# Metabolites in the blood serum of untreated female Sprague-Dawley rats (1 to 357 of 715)

Serum was prepared from vena cava blood taken at sacrifice from female Sprague-Dawley rats that drank plain tap water for 90 days, as the control arm of a subchronic pesticide toxicity study. Serum is the fluid left after blood clots, so it carries circulating nutrients, host metabolic products, diet- and microbe-derived compounds, and some molecules released by platelets during clotting.

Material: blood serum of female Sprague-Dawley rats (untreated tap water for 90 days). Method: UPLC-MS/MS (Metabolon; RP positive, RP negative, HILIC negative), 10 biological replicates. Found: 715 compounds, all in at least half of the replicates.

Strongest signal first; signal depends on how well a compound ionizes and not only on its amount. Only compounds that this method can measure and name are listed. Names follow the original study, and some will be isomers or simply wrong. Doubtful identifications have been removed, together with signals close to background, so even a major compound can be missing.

Metabolite	Detected in
Palmitic acid	10/10
Lactic acid	10/10
Stearic acid	10/10
Arachidonic acid	10/10
Glutamine	10/10
Betaine	10/10
Palmitoleic acid	10/10
Glucose	10/10
Creatine	10/10
Proline	10/10
Arginine	10/10
Carnitine	10/10
PC 18:0_20:4	10/10
Glutamic acid	10/10
Lysine	10/10
Threonine	10/10
Tryptophan	10/10
Succinic acid	10/10
Leucine	10/10
PC 18:0_18:2	10/10
Alanine	10/10
LPC 18:0	10/10
Phenylalanine	10/10
LPC 16:0	10/10
Malic acid	10/10
PC 16:0_18:2	10/10
Isoleucine	10/10
Docosahexaenoic acid	10/10
SM 18:1;O2/24:1 or SM 18:2;O2/24:0	10/10
PC 16:0_20:4	10/10
Threonic acid	10/10
PC 18:0_22:6	10/10
Choline	10/10
Pipecolic acid	10/10
Serine	10/10
Methionine	10/10
Myristic acid	10/10
Glycerophosphocholine	10/10
Sulfate	10/10
FA 18:3	10/10
12-HETE	10/10
PC 16:0_18:1	10/10
CAR 2:0	10/10
Fructoselysine	10/10
SM 18:1;O2/24:0	10/10
Citrulline	10/10
Creatinine	10/10
PC 16:0_22:6	10/10
LPC 18:2	10/10
Taurine	10/10
PC 18:0_18:1	10/10
Citric acid	10/10
LPC 20:4	10/10
Heptadecanoic acid	10/10
MG 18:1	10/10
Tyrosine	10/10
Erythronic acid	10/10
alpha-Tocopherol	10/10
FA 20:3	10/10
2-Oxoglutaric acid	10/10
Hippuric acid	10/10
SM 18:1;O2/22:0	10/10
FA 20:1	10/10
Ornithine	10/10
LPC 18:1	10/10
FA 22:5	10/10
3-Methylhistidine	10/10
Indoxyl sulfate	10/10
SM 34:1;O2	10/10
CAR 4:0	10/10
Uric acid	10/10
1,5-Anhydroglucitol	10/10
Asparagine	10/10
Pentadecanoic acid	10/10
Cholesterol	10/10
3-Hydroxybutyric acid	10/10
FA 17:1	10/10
FA 22:4	10/10
Glyceric acid	10/10
SM 42:3;O2	10/10
CAR 3:0	10/10
Ascorbic acid 3-sulfate	10/10
p-Cresol sulfate	10/10
Aspartic acid	10/10
3beta,7alpha-Dihydroxy-5-cholestenoic acid	10/10
SM 18:1;O2/23:0	10/10
Allantoin	10/10
Glycine	10/10
FA 20:2	10/10
2-Hydroxyglutaric acid	10/10
Valine	10/10
PC 16:0_20:3	10/10
Fructose	10/10
2-Aminobutyric acid	10/10
PC 18:2_18:2	10/10
Phosphate	10/10
LPI 18:0	10/10
4-Ethylphenyl sulfate	10/10
EPA	10/10
Urea	10/10
Deoxycytidine	10/10
2,3-Dihydroxybutyric acid	10/10
Phosphocholine	10/10
PC 18:2_20:4	10/10
Dimethylglycine	10/10
PC 18:1_18:2	10/10
Pyruvic acid	10/10
SM 18:1;O2/22:1 or SM 18:2;O2/22:0 or SM 16:1;O2/24:1	10/10
3-Hydroxy-3-methylglutaric acid	10/10
FA 14:1	10/10
PC 16:0_18:0	10/10
2-Hydroxypalmitic acid	10/10
LPI 20:4	10/10
trans-4-Hydroxyproline	10/10
2-Hydroxybutyric acid or 2-Hydroxyisobutyric acid	10/10
Uridine	10/10
Trigonelline	10/10
Histidine	10/10
ADMA or SDMA	10/10
Serotonin	10/10
Phenol sulfate	10/10
N6,N6,N6-Trimethyllysine	10/10
Trimethylamine N-oxide	10/10
SM 18:1;O2/18:0	10/10
PC 18:0_18:0	10/10
Pantothenic acid	10/10
Deoxycarnitine	10/10
PC 16:0_16:0	10/10
Aconitic acid	10/10
SM 41:2;O2	10/10
MG 18:2	10/10
3-Methyl-2-oxovaleric acid	10/10
FA 19:1	10/10
Cytidine	10/10
4-Guanidinobutanoic acid	10/10
Ketoleucine	10/10
LPE 18:0	10/10
Gulonic acid	10/10
Indole-3-propionic acid	10/10
Oxalic acid	10/10
LPC 16:1	10/10
gamma-Glu-Gln	10/10
PC 16:0_16:1	10/10
PC 16:1_18:2	10/10
Corticosterone	10/10
Homoarginine	10/10
Stachydrine	10/10
PC 18:1_22:6	10/10
Catechol sulfate	10/10
N,N,N-Trimethyl-alanylproline betaine	10/10
Nervonic acid	10/10
12-HHTrE	10/10
Ribulonic acid or Xylulonic acid or Lyxonic acid	10/10
Mannose	10/10
Pyroglutamic acid	10/10
Octadecenedioic acid	10/10
PE 18:0_20:4	10/10
SM 18:2;O2/16:0 or SM 18:1;O2/16:1	10/10
Methylmalonic acid	10/10
Phenylacetylglycine	10/10
Cystine	10/10
PI 18:0_20:4	10/10
N-Acetylserine	10/10
SM 38:1;O2	10/10
myo-Inositol	10/10
Nonadecanoic acid	10/10
2-Hydroxystearic acid	10/10
FA 22:1	10/10
Ribonic acid	10/10
Isocaproic acid	10/10
7alpha-Hydroxy-3-oxo-4-cholestenoic acid	10/10
Kynurenine	10/10
Glycerol	10/10
Ethylmalonic acid	10/10
3-Hydroxyisobutyric acid	9/10
Fumaric acid	10/10
FA 14:2	10/10
Taurocholic acid	10/10
Taurochenodeoxycholic acid	10/10
Methionine sulfoxide	10/10
beta-Alanine	10/10
FA 16:2	10/10
Arabonic acid or Xylonic acid	10/10
5-Aminovaleric acid betaine	10/10
p-Cresol glucuronide	10/10
12-HEPE	10/10
Gluconic acid	10/10
Cholic acid	10/10
1-Methylhistidine	10/10
4-Hydroxyphenyllactic acid	10/10
Orotic acid	10/10
SM 18:1;O2/18:1 or SM 18:2;O2/18:0	10/10
Galactonic acid	10/10
gamma-Tocopherol or beta-Tocopherol	10/10
Cysteine-glutathione disulfide	10/10
Hyodeoxycholic acid	10/10
N6,N6-Dimethyllysine	9/10
Mannitol or Sorbitol	10/10
Chenodeoxycholic acid	10/10
5-Methyl-2'-deoxycytidine	10/10
2-Aminophenol sulfate	10/10
Pseudouridine	10/10
5-Methylcytidine	10/10
Hydrocinnamic acid	10/10
1-Ribosylimidazoleacetic acid	10/10
4-(Methylamino)butanoic acid	10/10
Pro-Hyp	10/10
Tauro-alpha-muricholic acid	10/10
Methylsuccinic acid	10/10
Octadecanedioic acid	10/10
CAR 5:0	10/10
LPE 16:0	10/10
Uracil	10/10
N,N-Dimethylalanine	10/10
PE P-18:0/20:4	10/10
S-Sulfocysteine	10/10
Taurohyodeoxycholic acid	10/10
LPI 16:0	10/10
3-Hydroxyadipic acid	10/10
Ergothioneine	10/10
FA 22:3	10/10
Indoleacetylglycine	10/10
Glutaric acid	10/10
Retinol	10/10
3-Methyl-2-oxobutanoic acid	10/10
Capric acid	10/10
Isovaleric acid	10/10
N-Acetyltaurine	10/10
Thymidine	10/10
2-Oxoglutaramic acid	10/10
SM 35:1;O2	10/10
SM 43:1;O2	10/10
14-HDoHE or 17-HDoHE	10/10
PE 18:0_18:2	10/10
Spermidine	10/10
PC 16:0_18:3	10/10
gamma-Glu-Lys	10/10
N6-Methyllysine	10/10
Nicotinamide	10/10
Indolelactic acid	10/10
N-Acetylthreonine	10/10
Acetylglycine	10/10
Sarcosine	10/10
N-Acetylaspartic acid	10/10
gamma-Glu-Gly	10/10
S1P	10/10
Glucuronic acid	10/10
Indole-3-acetic acid	10/10
1-Methylnicotinamide	10/10
SM 33:1;O2	10/10
Salicylic acid	10/10
Hexadecanedioic acid	10/10
SM 39:1;O2	10/10
Anserine	10/10
Glycocholic acid	10/10
16-Hydroxyhexadecanoic acid	10/10
SM 38:2;O2	10/10
Butyric acid	10/10
SM 40:3;O2	10/10
PC P-16:0/20:4	10/10
N-Acetyltryptophan	10/10
Ferulic acid 4-sulfate	10/10
N-Acetylglutamine	10/10
beta-Guanidinopropionic acid	10/10
Dihydrouridine	10/10
Chiro-inositol	10/10
Phosphoethanolamine	10/10
FA 12:1	10/10
gamma-Glu-Thr	10/10
3,4-Dihydroxybutyric acid	10/10
Mannonic acid	10/10
LPA 20:4	10/10
Homocitrulline	10/10
SM 18:2;O2/24:2	10/10
N-Acetylalanine	10/10
gamma-Glu-Ser	10/10
3-Hydroxyisovaleric acid	10/10
PC 14:0_20:4	10/10
CAR 4:0;OH	10/10
Pyroglutamine	10/10
MG 16:1	10/10
Sphinganine 1-phosphate	10/10
SM 37:1;O2	10/10
Caprylic acid	10/10
2-Oxoadipic acid	10/10
Butyrylglycine	10/10
Caproic acid	10/10
LPS 18:0	10/10
N-Acetylkynurenine	10/10
3-(3-Hydroxyphenyl)propanoic acid	10/10
LPC 18:3	10/10
beta-Sitosterol	10/10
4-Pyridoxic acid	10/10
Allantoic acid	10/10
Campesterol	10/10
SM 18:1;O2/14:0 or SM 16:1;O2/16:0	10/10
Glycerol 3-phosphate	10/10
Picolinic acid	10/10
4-Ethylphenol glucuronide	10/10
N-Acetylglucosamine or N-Acetylgalactosamine	10/10
2-Hydroxy-3-methylbutyric acid	10/10
PE 16:0_20:4	10/10
N-Acetylarginine	10/10
5-Aminopentanoic acid	10/10
Palmitoylethanolamide	10/10
Deoxyuridine	10/10
Homostachydrine	10/10
Bilirubin	10/10
5-Hydroxylysine	10/10
Indole-3-carboxaldehyde	10/10
PC P-16:0/16:0	10/10
3-Hydroxypyridine sulfate	10/10
2-Oxoarginine	10/10
CAR 6:0	10/10
FA 24:6	10/10
PC 14:0_16:0	10/10
N-Acetylleucine	10/10
12,13-DiHOME	9/10
MG 20:4	10/10
SM 18:0;O2/16:0	10/10
3-Ureidopropionic acid	10/10
FA 22:2	10/10
LPI 18:2	10/10
Histamine	10/10
CAR 16:0	10/10
LPS 18:1	10/10
gamma-Glu-Met	10/10
Cerebronic acid	10/10
alpha-Muricholic acid	10/10
Tartronic acid	10/10
Imidazoleacetic acid	10/10
4-Methylcatechol sulfate	10/10
m-Coumaric acid sulfate	10/10
SM 18:2;O2/23:1	10/10
N-Methylalanine	10/10
9,10-DiHOME	9/10
Kynurenic acid	10/10
N-Acetyl-3-methylhistidine	10/10
LPC 24:0	10/10
LPS 18:2	10/10
LPE 20:4	10/10
7-Ketodeoxycholic acid	10/10
Oleoyl ethanolamide	10/10
N5-Acetylornithine	10/10
N-Acetylphenylalanine	10/10
3-Hydroxymyristic acid	10/10
beta-Muricholic acid	10/10
FA 16:1;DC	10/10
2-Isopropylmalic acid	10/10
LPE P-18:0	10/10
CAR 14:0	10/10
Guaiacol sulfate	10/10
N6-Carboxymethyllysine	10/10
3-Hydroxy-2-ethylpropionic acid	10/10
alpha-Tocotrienol	10/10
gamma-Glu-Cit	10/10
2-Methylcitric acid or Homocitric acid	10/10

Palmitic acid leads, with lactate, stearic acid and arachidonic acid next, followed by amino acids, glucose and choline-containing phospholipids (PCs and lysoPCs). 12-HETE is formed by platelet 12-lipoxygenase, and its level in serum largely reflects clotting after blood was drawn. Microbially derived compounds such as hippuric acid, indoxyl sulfate and p-cresol sulfate are also detected.